Title: Primary metabolites in rhizomes of Paris polyphylla var. chinensis and var. yunnanensis

Rhizomes of Paris polyphylla are a traditional Chinese medicine valued for their steroidal saponins, and var. chinensis and var. yunnanensis are the two officially recognised sources. Plants of both varieties were grown for four years in the same experimental field in Hubei under shade netting and harvested in September. Rhizome extracts were methoximated and trimethylsilylated, then profiled by GC-TOF-MS, which captures small primary metabolites such as sugars, organic acids and amino acids rather than the saponins themselves.

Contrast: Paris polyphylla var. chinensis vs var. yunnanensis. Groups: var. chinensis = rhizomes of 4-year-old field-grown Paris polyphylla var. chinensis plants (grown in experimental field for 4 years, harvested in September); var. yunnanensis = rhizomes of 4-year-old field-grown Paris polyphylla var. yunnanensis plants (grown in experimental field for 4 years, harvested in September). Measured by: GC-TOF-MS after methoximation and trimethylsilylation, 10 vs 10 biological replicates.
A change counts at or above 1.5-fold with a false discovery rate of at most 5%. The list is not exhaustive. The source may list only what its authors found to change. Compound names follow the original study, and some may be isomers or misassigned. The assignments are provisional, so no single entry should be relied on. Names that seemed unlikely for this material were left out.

Of 28 compounds compared, 5 were higher and 11 lower in “var. chinensis” than in “var. yunnanensis”.

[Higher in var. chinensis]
Molecule	Fold
Pyruvic acid	12x
Threonine	11x
Serine	7.6x
Phenylalanine	7.2x
Dimethylglycine	2.1x

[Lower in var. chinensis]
Molecule	Fold
Proline	8.9x
Glucose	6.3x
Fumaric acid or Maleic acid	4.8x
Fructose	4.6x
Malic acid	3.7x
Aspartic acid	3.3x
Cellobiose	3x
Isoleucine	2.6x
Valine	2.2x
Melibiose	2.1x
Pyroglutamic acid	1.9x

Var. chinensis has more pyruvate and several amino acids, notably threonine, serine and phenylalanine. It has less proline, free glucose and fructose, and the organic acids malate and fumarate or maleate, which this method does not tell apart. Because the two groups are different genotypes grown in one field, the differences reflect genetic background rather than any single treatment.